FA 20:4

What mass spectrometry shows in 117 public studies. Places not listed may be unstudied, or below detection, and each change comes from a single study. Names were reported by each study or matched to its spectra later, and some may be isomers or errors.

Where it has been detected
• blood serum (Homo sapiens) | 10 studies
• blood plasma (Homo sapiens) | 9 studies
• heart (Mus musculus) | 9 studies
• feces (Mus musculus) | 5 studies
• liver (Mus musculus) | 4 studies
• colon (Mus musculus) | 3 studies
• blood serum (Rattus norvegicus) | 3 studies
• HCT116 cells (Homo sapiens) | 2 studies
• feces (Homo sapiens) | 2 studies
• blood serum (Mus musculus) | 2 studies
• brain (Mus musculus) | 2 studies
• liver (Aquarana catesbeiana) | 1 study
• coelomic fluid (Azumapecten farreri) | 1 study
• jejunum (Bos grunniens) | 1 study
• jejunum (Bos grunniens with Escherichia coli) | 1 study
• jejunum (Bos grunniens with Escherichia coli with Pediococcus pentosaceus) | 1 study
• liver (Canis lupus familiaris) | 1 study
• lung (Canis lupus familiaris) | 1 study
• lung (Canis lupus familiaris with Toxocara canis) | 1 study
• sperm (Crassostrea gigas) | 1 study
• oocytes (Crassostrea gigas) | 1 study
• CHO cells (Cricetulus griseus) | 1 study
• kidney marrow (Danio rerio) | 1 study
• cecal contents (Gallus gallus) | 1 study
• breast muscle (Gallus gallus) | 1 study
• blood (Homo sapiens) | 1 study
• HONE-1 cells (Homo sapiens) | 1 study
• HCCLM3 cells (Homo sapiens) | 1 study
• iPSC-derived neural cells (Homo sapiens) | 1 study
• HEK293T cells (Homo sapiens) | 1 study
• skeletal muscle (Homo sapiens) | 1 study
• heart left ventricle (Homo sapiens) | 1 study
• colorectal tumor (Homo sapiens) | 1 study
• diabetic foot ulcer (Homo sapiens with Staphylococcus aureus) | 1 study
• NCI-H460 cells (Homo sapiens) | 1 study
• HEC-1-B cells (Homo sapiens) | 1 study
• breast milk (Homo sapiens) | 1 study
• tear fluid (Homo sapiens) | 1 study
• N/TERT-1 cells (Homo sapiens) | 1 study
• 786-O xenograft tumor (Homo sapiens with Mus musculus) | 1 study
• A2780/DDP cells (Homo sapiens) | 1 study
• lung (Homo sapiens) | 1 study
• esophageal squamous cell carcinoma cells (Homo sapiens) | 1 study
• brain organoids (Homo sapiens) | 1 study
• cerebral cortex (Homo sapiens) | 1 study
• corpus callosum (Homo sapiens) | 1 study
• PANC-1 cells (Homo sapiens) | 1 study
• SW1990 cells (Homo sapiens) | 1 study
• bone marrow-derived dendritic cells (Mus musculus) | 1 study
• gastrocnemius muscle (Mus musculus) | 1 study
• embryonic fibroblasts (Mus musculus) | 1 study
• epidermis (Mus musculus) | 1 study
• striatum (Mus musculus) | 1 study
• enthesis interstitial fluid (Mus musculus) | 1 study
• bone marrow-derived osteoclasts (Mus musculus) | 1 study
• RAW264.7 cells (Mus musculus) | 1 study
• skin wound (Mus musculus) | 1 study
• feces (Mus musculus with Limosilactobacillus fermentum) | 1 study
• cecal contents (Mus musculus) | 1 study
• skeletal muscle (Mus musculus) | 1 study
• skin (Mus musculus) | 1 study
• inguinal white adipose tissue (Mus musculus) | 1 study
• tear fluid (Mus musculus) | 1 study
• hepatocytes (Mus musculus) | 1 study
• colon contents (Mus musculus) | 1 study
• colon contents (Mus musculus with Toxoplasma gondii) | 1 study
• inner ear (Mus musculus) | 1 study
• brown adipose tissue (Mus musculus) | 1 study
• kidney (Mus musculus) | 1 study
• cerebral cortex (Mus musculus) | 1 study
• retina (Mus musculus) | 1 study
• articular cartilage (Mus musculus) | 1 study
• longissimus dorsi muscle (Ovis aries) | 1 study
• skeletal muscle satellite cells (Ovis aries) | 1 study
• esophagus (Rattus norvegicus) | 1 study
• liver (Rattus norvegicus) | 1 study
• feces (Rattus norvegicus) | 1 study
• kidney (Rattus norvegicus) | 1 study
• blood serum (Sus scrofa) | 1 study
• backfat (Sus scrofa) | 1 study
• jejunum (Sus scrofa) | 1 study
• liver (Sus scrofa) | 1 study

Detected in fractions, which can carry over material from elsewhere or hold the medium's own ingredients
• Huh7 cells, Golgi apparatus (Homo sapiens) | 1 study
• PANC-1 cells, culture medium (Homo sapiens) | 1 study
• adipocytes, culture medium (Homo sapiens) | 1 study
• bone marrow-derived macrophages, culture medium (Mus musculus) | 1 study

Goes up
• control purified diet vs chow, at baseline (0 h), in blood serum of mice: 2x (n=5)
• LPS (4 h) then ATP (30 min) vs unstimulated, wild type, in culture supernatant of mouse bone marrow-derived macrophages: 11x (n=8)
• LPS (4 h) then ATP (30 min) vs unstimulated, Nlrp3 knockout, in culture supernatant of mouse bone marrow-derived macrophages: 6.8x (n=8)
• control purified diet vs chow, in feces of mice: 3.6x (n=5)
• podophyllotoxin vs control, in colonic feces of Sprague-Dawley rats: 5.6x (n=7)
• insulin adipogenic induction vs uninduced, in cultured skeletal muscle satellite cells isolated from longissimus dorsi of 1-day-old Hu sheep: 2.6x (n=6)
• Rhein hydrogel vs vehicle, in biofilm-infected diabetic skin wound tissue of C57BL/6J mice: 1.6x (n=3)
• Acaca deficiency vs control, day 8 after LCMV infection, in donor T follicular helper cells sorted from spleens of mouse recipients 8 days after LCMV infection: 1.8x (n=4)

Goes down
• FH-wildtype RCC vs no-tumor controls, in human blood plasma: 2.8x (n=10)
• Darapladib vs no inhibitor, both during 5 days of RANKL-induced osteoclast differentiation, in osteoclasts differentiated with RANKL from mouse bone marrow-derived macrophages: 1.5x (n=5)
• pre-IBD (high-fat diet plus antibiotics) vs healthy control, in colon tissue of mice: 2.4x (n=6)
• milk-derived extracellular vesicles vs untreated, both pre-IBD, in colon tissue of mice: 1.7x (n=6)
• A769662 (8 h) vs DMSO, in SV40 large T-immortalized mouse embryonic fibroblasts: 1.9x (n=3)
• A769662 plus erastin vs erastin alone (8 h), in SV40 large T-immortalized mouse embryonic fibroblasts: 1.9x (n=3)